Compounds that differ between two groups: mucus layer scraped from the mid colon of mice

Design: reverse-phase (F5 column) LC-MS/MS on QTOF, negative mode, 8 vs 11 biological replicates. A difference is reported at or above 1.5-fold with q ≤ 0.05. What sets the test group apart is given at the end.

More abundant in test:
Compound	Fold	Same direction in
Soyasaponin Ba	59×	8/8
Sucrose	40×	8/8
Sorbitol	24×	8/8
Gluconic acid	19×	8/8
Glucuronic acid	14×	8/8
Asparagine	7×	8/8
Taurocholic acid	6.5×	8/8
Guanine	6.3×	7/8
Galactose	5.1×	8/8
Proline	3.7×	8/8
N2,N2-Dimethylguanosine	3.7×	7/8

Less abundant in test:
Compound	Fold	Same direction in
Nicotinic acid	72×	8/8
3-(3-Hydroxyphenyl)propanoic acid	34×	8/8
Deoxycholic acid	13×	8/8
3-Hydroxyphenylacetic acid	10×	8/8
Glycerophosphoric acid	7.6×	8/8
Protocatechuic acid	3.7×	8/8
Kynurenic acid	3×	8/8
Sedoheptulose 7-phosphate	2.8×	8/8
Indole-3-carboxylic acid	2.7×	8/8
Hypoxanthine	2.2×	8/8
Malic acid	1.6×	8/8

The two groups: 4-day antibiotics vs untreated, mid colon. Antibiotics were given to mice for four days to deplete the gut microbiota, and mucus scraped from the middle centimetre of the colon was compared with that of untreated mice. Metabolites were measured by untargeted negative-ion LC-MS. Comparing microbiota-depleted with colonized mice shows which mucus metabolites depend on bacterial activity, with the study centred on nicotinic acid and regional identity of the colon.

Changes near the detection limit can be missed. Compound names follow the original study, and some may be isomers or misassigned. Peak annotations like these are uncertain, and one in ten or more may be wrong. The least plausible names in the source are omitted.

Nicotinic acid shows the largest fall, alongside deoxycholic acid, a secondary bile acid made by bacteria, and phenolic acids from microbial polyphenol metabolism. Sucrose, sorbitol, gluconic and glucuronic acid and soyasaponin Ba rise strongly, as dietary compounds escape bacterial breakdown, and taurocholic acid accumulates without bacterial deconjugation.